Title: Arabidopsis thaliana leaf metabolites in Col-0, gasa1 and gasa4 before and 12 h after Pseudomonas syringae infection

Rosette leaves were taken from uninfected wild-type Col-0 plants and from Col-0, gasa1 and gasa4 mutant plants 12 hours after infection with Pseudomonas syringae pv. maculicola ES4326. GASA1 and GASA4 encode small, secreted, cysteine-rich proteins of the gibberellin-stimulated GASA family, and loss of either makes plants more susceptible to this bacterium. Metabolites were measured by untargeted reverse-phase LC-MS in negative ion mode.

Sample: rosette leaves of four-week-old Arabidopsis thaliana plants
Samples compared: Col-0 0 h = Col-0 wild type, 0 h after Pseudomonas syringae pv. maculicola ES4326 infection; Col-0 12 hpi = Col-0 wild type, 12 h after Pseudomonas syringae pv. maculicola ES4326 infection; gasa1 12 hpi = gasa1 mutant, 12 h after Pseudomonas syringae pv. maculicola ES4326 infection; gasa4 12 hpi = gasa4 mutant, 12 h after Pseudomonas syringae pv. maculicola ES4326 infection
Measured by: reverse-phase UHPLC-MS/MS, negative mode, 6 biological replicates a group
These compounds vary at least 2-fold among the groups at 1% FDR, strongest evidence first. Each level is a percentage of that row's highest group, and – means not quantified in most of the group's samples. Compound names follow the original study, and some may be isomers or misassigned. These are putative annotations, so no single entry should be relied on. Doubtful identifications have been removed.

{"name": "Glucobrassicin", "Col-0 0 h": 100, "Col-0 12 hpi": 10, "gasa1 12 hpi": 20, "gasa4 12 hpi": 7}
{"name": "4-Hydroxybenzoic acid glucoside", "Col-0 0 h": 18, "Col-0 12 hpi": 100, "gasa1 12 hpi": 77, "gasa4 12 hpi": 99}
{"name": "Inosine", "Col-0 0 h": 21, "Col-0 12 hpi": 100, "gasa1 12 hpi": 90, "gasa4 12 hpi": 80}
{"name": "Sinapoyl malate", "Col-0 0 h": 100, "Col-0 12 hpi": 21, "gasa1 12 hpi": 19, "gasa4 12 hpi": 67}
{"name": "dinor-OPDA", "Col-0 0 h": 26, "Col-0 12 hpi": 91, "gasa1 12 hpi": 72, "gasa4 12 hpi": 100}
{"name": "8-Methylsulfinyloctyl glucosinolate", "Col-0 0 h": 100, "Col-0 12 hpi": 23, "gasa1 12 hpi": 90, "gasa4 12 hpi": 38}
{"name": "4-Methoxyglucobrassicin", "Col-0 0 h": 100, "Col-0 12 hpi": 27, "gasa1 12 hpi": 31, "gasa4 12 hpi": 28}
{"name": "Allantoic acid", "Col-0 0 h": 20, "Col-0 12 hpi": 76, "gasa1 12 hpi": 69, "gasa4 12 hpi": 100}
{"name": "9-OxoOTrE", "Col-0 0 h": 22, "Col-0 12 hpi": 58, "gasa1 12 hpi": 55, "gasa4 12 hpi": 100}
{"name": "LPC 18:2", "Col-0 0 h": 100, "Col-0 12 hpi": 16, "gasa1 12 hpi": 23, "gasa4 12 hpi": 35}
{"name": "LPE 18:3", "Col-0 0 h": 100, "Col-0 12 hpi": 29, "gasa1 12 hpi": 34, "gasa4 12 hpi": 71}
{"name": "Sulfo jasmonate", "Col-0 0 h": 21, "Col-0 12 hpi": 86, "gasa1 12 hpi": 100, "gasa4 12 hpi": 41}
{"name": "Kaempferitrin", "Col-0 0 h": 42, "Col-0 12 hpi": 59, "gasa1 12 hpi": 42, "gasa4 12 hpi": 100}
{"name": "Sinapoyl hexoside", "Col-0 0 h": 100, "Col-0 12 hpi": 44, "gasa1 12 hpi": 40, "gasa4 12 hpi": 69}
{"name": "Orotic acid", "Col-0 0 h": 96, "Col-0 12 hpi": 61, "gasa1 12 hpi": 100, "gasa4 12 hpi": 22}
{"name": "UDP-xylose", "Col-0 0 h": 31, "Col-0 12 hpi": 84, "gasa1 12 hpi": 97, "gasa4 12 hpi": 100}
{"name": "Citric acid", "Col-0 0 h": 100, "Col-0 12 hpi": 36, "gasa1 12 hpi": 57, "gasa4 12 hpi": 36}
{"name": "Glucoalyssin", "Col-0 0 h": 100, "Col-0 12 hpi": 46, "gasa1 12 hpi": 62, "gasa4 12 hpi": 27}
{"name": "Glutamine", "Col-0 0 h": 36, "Col-0 12 hpi": 84, "gasa1 12 hpi": 100, "gasa4 12 hpi": 71}
{"name": "Tyr-Pro", "Col-0 0 h": 41, "Col-0 12 hpi": 91, "gasa1 12 hpi": 100, "gasa4 12 hpi": 62}
{"name": "Glutamic acid", "Col-0 0 h": 100, "Col-0 12 hpi": 38, "gasa1 12 hpi": 44, "gasa4 12 hpi": 37}
{"name": "LPE 18:2", "Col-0 0 h": 100, "Col-0 12 hpi": 34, "gasa1 12 hpi": 41, "gasa4 12 hpi": 59}
{"name": "Threonic acid", "Col-0 0 h": 100, "Col-0 12 hpi": 61, "gasa1 12 hpi": 66, "gasa4 12 hpi": 44}
{"name": "Xylulose 5-phosphate", "Col-0 0 h": 43, "Col-0 12 hpi": 92, "gasa1 12 hpi": 100, "gasa4 12 hpi": 98}
{"name": "Glucoraphanin", "Col-0 0 h": 100, "Col-0 12 hpi": 67, "gasa1 12 hpi": 79, "gasa4 12 hpi": 45}
{"name": "Caffeic acid", "Col-0 0 h": 52, "Col-0 12 hpi": 80, "gasa1 12 hpi": 100, "gasa4 12 hpi": 36}
{"name": "Glucose", "Col-0 0 h": 100, "Col-0 12 hpi": 51, "gasa1 12 hpi": 60, "gasa4 12 hpi": 45}
{"name": "PG 16:1_18:3", "Col-0 0 h": 66, "Col-0 12 hpi": 96, "gasa1 12 hpi": 100, "gasa4 12 hpi": 15}

Glucosinolates such as glucobrassicin and 4-methoxyglucobrassicin, sinapoyl malate and lysophospholipids peak in uninfected leaves. Inosine, allantoic acid, dinor-OPDA and 4-hydroxybenzoic acid glucoside peak in the infected groups. The uninfected control was sampled at 0 h rather than mock-treated at 12 h, so time-of-day effects are mixed with infection effects.